White tea versus green tea made from the same Camellia sinensis leaves: metabolite differences

Leaves of the Fuding Dabaicha tea cultivar were split and processed two ways. For white tea they were withered for 36 hours at 30 °C and then dried. For green tea they were withered for 2 hours, heat-fixed to stop enzyme activity, rolled and dried. Hot-water extracts were compared by untargeted LC-MS in positive ion mode.

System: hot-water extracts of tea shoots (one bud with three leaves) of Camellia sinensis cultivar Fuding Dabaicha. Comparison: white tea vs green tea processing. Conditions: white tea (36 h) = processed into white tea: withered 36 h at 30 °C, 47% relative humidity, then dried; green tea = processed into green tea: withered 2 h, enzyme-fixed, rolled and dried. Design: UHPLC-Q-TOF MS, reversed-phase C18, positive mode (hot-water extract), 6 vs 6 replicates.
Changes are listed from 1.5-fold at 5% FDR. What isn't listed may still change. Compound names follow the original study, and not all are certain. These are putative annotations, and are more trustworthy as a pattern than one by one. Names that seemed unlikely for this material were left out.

Of 78 compounds compared, 17 were higher and 16 lower in “white tea (36 h)” than in “green tea”.

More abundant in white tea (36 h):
name	factor	consistent replicates
Theasinensin A	20-fold	6/6
Theaflavin (tentative)	9.5-fold	6/6
Theasinensin B	9.3-fold	6/6
N-(1-Deoxy-1-fructosyl)leucine	7.5-fold	6/6
Valine (tentative)	7.3-fold	6/6
Proline (tentative)	7-fold	6/6
Lysine (tentative)	6.6-fold	6/6
Tyrosine (tentative)	6.6-fold	6/6
Leucine (tentative)	6.3-fold	6/6
Phenylalanine (tentative)	5.5-fold	6/6
Isoleucine (tentative)	4.2-fold	6/6
Histidine (tentative)	2.6-fold	6/6
Epicatechin 3-O-(3-O-methylgallate)	2.2-fold	6/6
Tryptophan (tentative)	2.1-fold	6/6
Threonine (tentative)	1.8-fold	6/6
GABA (tentative)	1.8-fold	6/6
Glycerophosphocholine	1.6-fold	6/6

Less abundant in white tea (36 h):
compound	factor	consistent replicates
Theasinensin C	4.4-fold	6/6
Procyanidin B3	2.8-fold	6/6
ADP	2.8-fold	6/6
1-Methylxanthine	2.8-fold	3/3
Theasinensin F	2.5-fold	6/6
Gallocatechin (tentative)	2.5-fold	6/6
Catechin (tentative)	2.3-fold	6/6
Procyanidin B5	2.2-fold	6/6
Galloyl glucose	2-fold	6/6
Epicatechin (tentative)	1.9-fold	6/6
Epigallocatechin (tentative)	1.8-fold	6/6
Gallocatechin gallate (tentative)	1.8-fold	6/6
Aspartic acid (tentative)	1.7-fold	6/6
Epicatechin 3-glucoside	1.6-fold	6/6
Procyanidin B2 (tentative)	1.5-fold	6/6
Procyanidin B1 (tentative)	1.5-fold	6/6

White tea holds several-fold more free amino acids, including valine, proline, lysine, tyrosine and leucine, which fits protein breakdown during the long withering. It also holds more of the catechin oxidation products theasinensins A and B and theaflavin, though theasinensins C and F are lower. Several monomeric catechins, procyanidins and galloyl glucose are lower than in green tea.